**DG 18:0_20:3**

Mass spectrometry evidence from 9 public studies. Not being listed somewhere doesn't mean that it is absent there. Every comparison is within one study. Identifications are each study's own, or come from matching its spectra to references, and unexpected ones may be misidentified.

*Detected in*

- HCT116 cells (Homo sapiens): 1 study
- HEC-1-B cells (Homo sapiens): 1 study
- 786-O xenograft tumor (Homo sapiens with Mus musculus): 1 study
- gingiva (Homo sapiens): 1 study
- hepatocytes (Mus musculus): 1 study
- milk (Mus musculus): 1 study
- kidney (Mus musculus): 1 study
- retina (Mus musculus): 1 study
- liver (Mus musculus): 1 study

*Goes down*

- human HCT116 colorectal cancer cells | ECI2 overexpression vs negative control vector | 2.7x (n=3)
- kidneys of male C57BL/6J mice | ischemia-reperfusion injury (45 days) vs uninjured, aged mice | 1.6x (n=3)